Phospholipids of ACC1 (Acaca)-deficient versus control T follicular helper cells from LCMV-infected mouse spleen

Acetyl-CoA carboxylase 1 (ACC1, gene Acaca) makes malonyl-CoA from acetyl-CoA, the committed step of de novo fatty acid synthesis. Acaca-deficient or control donor CD4 T cells were transferred into recipient mice, which were then infected with lymphocytic choriomeningitis virus (LCMV). Eight days later, donor T follicular helper cells (CXCR5+ SLAM−) were sorted from the spleen. Their lipids were measured by targeted LC-MRM lipidomics in negative ion mode.

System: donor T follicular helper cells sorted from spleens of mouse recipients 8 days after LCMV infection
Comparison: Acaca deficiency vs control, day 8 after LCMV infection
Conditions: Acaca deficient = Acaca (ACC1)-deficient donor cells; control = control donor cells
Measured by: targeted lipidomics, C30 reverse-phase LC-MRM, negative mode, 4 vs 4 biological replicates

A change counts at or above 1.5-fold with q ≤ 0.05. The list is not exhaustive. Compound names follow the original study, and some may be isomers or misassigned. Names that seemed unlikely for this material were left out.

Of 104 compounds compared, 10 were higher and 13 lower in “Acaca deficient” than in “control”.

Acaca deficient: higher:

| compound | fold change | consistent replicates |
| --- | --- | --- |
| PE 16:1_20:4 | 2.4-fold | 4/4 |
| PE 18:0_20:5 | 2.3-fold | 4/4 |
| PE 16:0_20:4 | 2.1-fold | 4/4 |
| FA 20:4 | 1.8-fold | 4/4 |
| PE 16:1_18:1 | 1.8-fold | 4/4 |
| PE 18:1_20:4 | 1.8-fold | 4/4 |
| PE 16:0_16:1 | 1.7-fold | 4/4 |
| PC 18:1_22:6 | 1.7-fold | 4/4 |
| PC 18:2_20:4 | 1.6-fold | 4/4 |
| PE 18:1_18:2 | 1.5-fold | 4/4 |

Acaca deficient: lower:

| molecule | fold change | consistent replicates |
| --- | --- | --- |
| PA 18:0_22:4 | 3.6-fold | 4/4 |
| PA 18:0_22:6 | 3-fold | 4/4 |
| PE O-18:1_22:4 | 2.2-fold | 4/4 |
| PE O-18:1_20:4 | 2-fold | 4/4 |
| PE O-18:1_22:6 | 2-fold | 4/4 |
| PE O-18:1_18:1 | 1.9-fold | 4/4 |
| PA 16:0_16:0 | 1.9-fold | 4/4 |
| PC 18:0_22:4 | 1.8-fold | 4/4 |
| PE O-18:1_18:2 | 1.7-fold | 4/4 |
| LPS 16:0 | 1.6-fold | 4/4 |
| PE O-16:1_20:4 | 1.6-fold | 4/4 |
| PC 18:0_18:2 | 1.5-fold | 4/4 |
| PE O-16:1_22:6 | 1.5-fold | 4/4 |

In the ACC1-deficient cells, ether-linked PE species (O-18:1 and O-16:1 with various partners) and several phosphatidic acids, especially PA 18:0_22:4 and PA 18:0_22:6, are lower. Diacyl PE carrying arachidonoyl (20:4) chains and free arachidonic acid are higher. These shifts suggest that phospholipid remodelling, and not simply a uniform loss, follows the block in de novo fatty acid synthesis.